**Metabolites identified in Micro-Tom tomato fruit by positive-mode LC-MS**

Micro-Tom tomato fruits were harvested seven days after mock inoculation or inoculation with tomato mottle mosaic virus (ToMMV), a tobamovirus that infects tomato and related solanaceous plants. Extracts were analysed by untargeted liquid chromatography–mass spectrometry in positive ion mode. The names listed were identified across all samples together, so the list describes the fruit itself and not any response to the virus.

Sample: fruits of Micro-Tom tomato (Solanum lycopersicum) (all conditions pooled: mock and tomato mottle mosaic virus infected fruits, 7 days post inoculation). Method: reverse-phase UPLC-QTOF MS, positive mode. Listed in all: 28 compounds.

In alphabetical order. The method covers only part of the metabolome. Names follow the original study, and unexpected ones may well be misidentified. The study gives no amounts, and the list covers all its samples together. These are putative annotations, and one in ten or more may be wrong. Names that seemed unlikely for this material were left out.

• 4,5-Dicaffeoylquinic acid
• 9,12,13-Trihydroxy-10,15-octadecadienoic acid
• Chalconaringenin 4'-glucoside
• Choline
• Esculeoside B-5
• Ferulic acid
• GABA
• Isoquercitrin
• Linoleic acid
• LPC 16:0
• LPC 18:0
• LPC 18:1
• LPC 18:2
• Lysine
• MG 16:0
• MG 18:2
• MG 18:3
• N-Feruloyltyramine
• Naringenin
• Naringenin 7-O-glucoside
• Nicotinamide
• Pantothenic acid
• PC 16:0_18:2
• Pipecolic acid
• Pyroglutamic acid
• Rutin
• Tomatidine
• Trigonelline

Flavonoids typical of tomato peel appear here, namely naringenin, naringenin 7-O-glucoside, chalconaringenin 4'-glucoside and rutin, together with the hydroxycinnamates dicaffeoylquinic acid, ferulic acid and N-feruloyltyramine. The steroidal alkaloid tomatidine and the glycoalkaloid esculeoside B-5 are also identified. Lysophosphatidylcholines and monoacylglycerols are present, alongside small nitrogenous compounds such as GABA, choline, trigonelline and pipecolic acid.